# Polar metabolites detected in pig hearts under normoxia and warm or cold ischaemia (HILIC LC-MS)

Heart tissue from Large White Landrace pigs was collected under normoxic conditions or after warm or cold ischaemia, then snap-frozen and extracted for polar metabolites. Hydrophilic interaction chromatography with Orbitrap mass spectrometry was used to identify compounds. Pig hearts are close to human hearts in size and physiology and serve here to test whether ischaemic metabolic changes, notably succinate accumulation, are shared across species. Only names are given, pooled over conditions.

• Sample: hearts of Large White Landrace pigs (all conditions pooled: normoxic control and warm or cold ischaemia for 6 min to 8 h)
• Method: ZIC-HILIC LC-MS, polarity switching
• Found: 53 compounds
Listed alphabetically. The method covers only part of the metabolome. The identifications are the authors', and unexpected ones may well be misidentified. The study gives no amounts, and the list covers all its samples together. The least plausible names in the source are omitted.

• 3-Hydroxybutyric acid
• Acetylcholine
• Aconitic acid
• Alanine
• AMP
• Arginine
• Aspartic acid
• CAR 16:0
• CAR 2:0
• CAR 3:0
• CAR 4:0
• Carnitine
• Choline
• Cytidine
• Dihydrothymine
• Fumaric acid
• GABA
• Glucose
• Glutamic acid
• Glutamine
• Glutathione
• Glutathione disulfide
• Glycerophosphocholine
• Glycine
• GMP
• Guanine
• Guanosine
• Histamine
• Histidine
• Hypoxanthine
• Inosine
• Lactic acid
• Leucine
• Lysine
• Methionine
• N-Acetylaspartic acid
• Nicotinamide
• Ornithine
• Orotic acid
• Phenylalanine
• Proline
• Pyroglutamic acid
• Serine
• Succinic acid
• Succinyladenosine
• Taurine
• Threonine
• Tryptophan
• Tyrosine
• Uracil
• Uric acid
• Uridine
• Xanthine

Citric acid cycle intermediates (succinate, fumarate, aconitate), carnitine and acylcarnitines, glutathione in both reduced and oxidised forms, and purine catabolites such as inosine, hypoxanthine, xanthine and uric acid are among the compounds detected. The conditions are pooled, so the list cannot indicate which ones are specific to ischaemic tissue.